Title: Malvidin 3-glucoside

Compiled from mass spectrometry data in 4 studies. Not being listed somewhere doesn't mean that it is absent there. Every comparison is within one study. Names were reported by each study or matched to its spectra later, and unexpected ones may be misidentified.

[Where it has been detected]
* wine (Vitis vinifera) | 2 studies
* grape juice (Vitis labrusca) | 1 study
* berry (Vitis vinifera) | 1 study